Metabolites in tomato (Solanum lycopersicum) leaves, negative-ion LC-MS

Leaf pieces were taken near the top third lateral branch of untreated control tomato plants, sampled on day 5 of an experiment on plant-growth-promoting volatiles. The experiment tested acetoin and 2,3-butanediol produced by an engineered Bacillus subtilis strain. Metabolites were extracted in methanol-water and profiled by untargeted UHPLC-MS, with annotation by database matching.

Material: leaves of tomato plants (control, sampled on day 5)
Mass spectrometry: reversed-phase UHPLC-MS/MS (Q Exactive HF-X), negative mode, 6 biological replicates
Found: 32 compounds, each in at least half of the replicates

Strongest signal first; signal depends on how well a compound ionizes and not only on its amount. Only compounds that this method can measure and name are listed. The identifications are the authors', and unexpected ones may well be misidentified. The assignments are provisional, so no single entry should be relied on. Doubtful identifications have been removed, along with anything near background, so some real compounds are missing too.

Malic acid
9,10,13-TriHOME
Citric acid
9-OxoODE
Isocitric acid
Pseudouridine
Phenylalanine
Kaempferol 3-O-rutinoside
16-Hydroxyhexadecanoic acid
Tyrosine
Glutathione disulfide
Glutamine
myo-Inositol
LPE 16:0
4-Hydroxybenzoyl glucose
Abscisic acid
2-Isopropylmalic acid
Rhamnose
Nicotinic acid
3-O-Feruloylquinic acid
N-Acetylglutamic acid
Ketoleucine
N2-Acetylornithine
1-Caffeoyl-beta-D-glucose
Cytidine
1-O-Caffeoylglucose
Glutamic acid
5-p-Coumaroylquinic acid
Naringenin
Syringic acid
Indole-3-acetic acid
N-trans-Feruloyloctopamine

Organic acids of the TCA cycle (malic, citric and isocitric acid) dominate, alongside oxidized linoleic acid derivatives such as 9,10,13-TriHOME and 9-OxoODE. Leaf phenolics appear as well, including kaempferol 3-O-rutinoside and several hydroxycinnamoyl esters. Ionization efficiency differs between compounds, so intensities rank signals rather than amounts.